Serum metabolites of Sprague-Dawley rats in a lumbar facet joint osteoarthritis study (HILIC, negative ion mode)

Blood serum was taken from male Sprague-Dawley rats in a study of lumbar facet joint osteoarthritis. In this model, the protease urokinase is injected into the lumbar facet joints. Some animals received daily acupoint pressing for four weeks, a Traditional Chinese Medicine manual therapy. The groups are pooled here to describe what rat serum contains, measured by untargeted hydrophilic-interaction LC-MS/MS in negative ion mode.

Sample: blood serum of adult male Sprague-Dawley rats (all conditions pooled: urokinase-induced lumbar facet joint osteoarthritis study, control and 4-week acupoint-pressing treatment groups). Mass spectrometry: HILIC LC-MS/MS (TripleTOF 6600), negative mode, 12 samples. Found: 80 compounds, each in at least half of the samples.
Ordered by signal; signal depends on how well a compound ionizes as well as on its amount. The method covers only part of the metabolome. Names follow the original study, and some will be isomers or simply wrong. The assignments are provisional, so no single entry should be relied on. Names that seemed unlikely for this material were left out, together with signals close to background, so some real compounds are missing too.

1. PI 38:4
2. Palmitic acid
3. Arachidonic acid
4. Linoleic acid
5. 12-HETE
6. PI 36:4
7. Taurine
8. PE 16:0_18:1
9. PI 36:2
10. PE 18:0_18:2
11. Lactic acid
12. PI 34:2
13. Indoxyl sulfate
14. LPC 16:0
15. Taurochenodeoxycholic acid
16. FA 18:3
17. LPE 16:0
18. FA 22:6
19. Taurocholic acid
20. Palmitoleic acid
21. Leucine
22. Indole-3-propionic acid
23. PE 16:0_18:2
24. Phenylalanine
25. LPE 18:2
26. FA 22:4
27. gamma-Linolenic acid
28. Deoxycholic acid
29. Myristic acid
30. PI 38:6
31. Cholesterol sulfate
32. FA 20:1
33. Deoxycytidine
34. Uridine
35. Allantoin
36. Chenodeoxycholic acid
37. alpha-Tocopherol
38. PS 18:0_22:6
39. Pseudouridine
40. 12,13-DiHOME
41. Uracil
42. Pantothenic acid
43. Hippuric acid
44. Cer 18:1;O2/24:1
45. SM 42:1;O2
46. FA 24:1
47. 3-Methoxy-4-hydroxyphenylglycol sulfate
48. S1P
49. Fructose
50. Lithocholic acid
51. PA 18:0_18:2
52. SM 34:1;O2
53. Proline
54. Corticosterone
55. PS 18:0_20:4
56. PE P-18:0/18:1
57. Cer 42:2;O2
58. Heptadecanoic acid
59. SM 40:1;O2
60. Capric acid
61. 4-Pyridoxic acid
62. Ala-Gln
63. 1,5-Anhydroglucitol
64. PA 16:0_18:2
65. 3-Hydroxybutyric acid
66. Arachidic acid
67. Gluconic acid
68. 3-Hydroxy-3-methylglutaric acid
69. Octadecanedioic acid
70. PA 16:0_18:1
71. Threonine
72. Cysteine-glutathione disulfide
73. Indole-3-carboxaldehyde
74. Hexadecanedioic acid
75. PS 18:0_18:1
76. Cer 41:2;O2
77. Ala-Phe
78. Indolelactic acid
79. 2-Oxoadipic acid
80. N-Acetylglutamic acid

Phosphatidylinositols and free fatty acids such as palmitic, arachidonic and linoleic acid lead the list. 12-HETE is made by platelets during clotting, so serum carries more of it than plasma would. Several gut-microbial products are detected, including indoxyl sulfate, indole-3-propionic acid and hippuric acid, alongside taurine-conjugated and secondary bile acids.